## TG 14:0_16:0_18:0

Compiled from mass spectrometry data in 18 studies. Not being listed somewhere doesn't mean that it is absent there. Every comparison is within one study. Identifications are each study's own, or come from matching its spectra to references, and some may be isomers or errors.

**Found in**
blood plasma (Homo sapiens)  3 studies
blood serum (Homo sapiens)  2 studies
whole adult (Drosophila melanogaster)  1 study
HCT116 cells (Homo sapiens)  1 study
LIM1215 cells (Homo sapiens)  1 study
NCI-H460 cells (Homo sapiens)  1 study
breast milk (Homo sapiens)  1 study
tear fluid (Homo sapiens)  1 study
OVCAR-8 cells (Homo sapiens)  1 study
heart (Mus musculus)  1 study
skin (Mus musculus)  1 study
milk (Mus musculus)  1 study
testis (Mus musculus)  1 study
backfat (Sus scrofa)  1 study
liver (Sus scrofa)  1 study

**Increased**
human blood plasma | rheumatoid arthritis responding to TNF-alpha inhibitors vs healthy | 2x (n=10)
heart tissue of mice | two-hit HFpEF (high-fat diet + L-NAME) vs control | 2.2x (n=3)
human OVCAR-8 ovarian carcinoma cells | MBOAT7 sgRNA vs non-targeting sgRNA, both with empty vector | 1.6x (n=3)

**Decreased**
human HCT116 colorectal cancer cells | ECI2 overexpression vs negative control vector | 2.7x (n=3)
human tear fluid collected on Schirmer strips | dry eye disease vs healthy | 2.4x (n=3)